## Lipids of colorectal tumour tissue from non-obese human patients (negative-ion LC-MS)

Tumour tissue was removed at surgery from colorectal cancer patients who were not obese, rinsed to remove blood, snap-frozen, and extracted with chloroform–methanol for lipid profiling. The study asks how obesity, particularly excess visceral fat, relates to colorectal cancer progression, and these non-obese patients are its comparison group. In negative-ion mode, acidic and ethanolamine phospholipids, cardiolipins and free fatty acids ionize well, so choline lipids are largely covered by positive-ion analysis.

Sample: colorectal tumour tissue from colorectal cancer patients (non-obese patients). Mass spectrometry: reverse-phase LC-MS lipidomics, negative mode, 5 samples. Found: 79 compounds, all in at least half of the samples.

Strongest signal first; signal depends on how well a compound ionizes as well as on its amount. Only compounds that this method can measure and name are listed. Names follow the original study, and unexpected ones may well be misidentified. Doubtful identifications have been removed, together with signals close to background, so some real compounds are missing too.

Rank	Metabolite
1	PE 18:0_18:1
2	PE O-18:1_20:4
3	PE O-16:1_20:4
4	PE O-16:1_18:1
5	PE O-18:1_18:1
6	PE 18:0_18:2
7	PE 18:0_20:4
8	PE 16:0_18:1
9	PE O-18:1_18:2
10	PE 18:1_18:2
11	PE O-16:1_18:2
12	PE O-16:1_22:6
13	PE O-16:1_22:4
14	PS 18:0_18:1
15	PE O-18:1_22:6
16	PE O-18:1_22:4
17	PE O-18:1_22:5
18	PE 18:1_20:4
19	PE 18:0_22:4
20	PE O-18:0_20:4
21	FA 20:4
22	PE O-18:1_20:3
23	PE O-16:0_18:1
24	PE 16:0_20:4
25	PI 18:0_20:3
26	PI 16:0_18:2
27	PE O-18:0_18:2
28	PI 16:0_20:4
29	PG 18:1_18:1
30	PE O-18:1_16:0
31	PI 18:1_18:2
32	CL 18:2_18:2_18:2_18:2
33	CL 72:7
34	PE O-16:0_22:5
35	CL 18:1_18:1_18:2_18:2
36	PI 16:0_20:3
37	PE O-16:1_16:0
38	PE 16:0_18:0
39	PE 18:0_20:5
40	Cer 18:1;O2/24:1
41	PE 16:0_22:4
42	PE 18:1_22:4
43	PS 18:0_22:6
44	PS 16:0_18:1
45	PS 18:0_20:3
46	PI 18:0_22:4
47	PI 16:0_16:1
48	PE 16:0_20:5
49	PS 18:0_18:2
50	CL 70:6
51	LPG 18:1
52	CL 72:5
53	PS 16:0_18:0
54	PA 16:0_18:1
55	PE 18:0_18:0
56	PE O-18:0_20:3
57	CL 70:5
58	FA 20:5
59	FA 22:5
60	CL 16:0_18:1_18:1_18:2
61	LPI 18:0
62	PI 18:0_22:5
63	PS 16:0_18:2
64	LPI 20:4
65	Cer 42:2;O2
66	LPI 18:2
67	CL 16:0_16:0_18:1_18:1
68	CL 72:4
69	PG 14:0_18:1
70	PA 16:0_18:2
71	PS 18:0_22:5
72	GM3 d36:1
73	PS 16:0_20:4
74	CL 70:3
75	PS 18:1_20:4
76	GM3 d38:1
77	LPI 16:0
78	PI 16:0_16:0
79	LPI 18:1

Ethanolamine phospholipids lead the list, and many of the top species are ether-linked (O-) forms carrying arachidonate, adrenate (22:4) or docosahexaenoate. Cardiolipins, the mitochondrial inner-membrane lipids, are detected mostly with linoleoyl (18:2) chains, including the tetralinoleoyl species. Surgical tumour samples also contain stroma, immune cells and some residual blood, which contribute to the profile.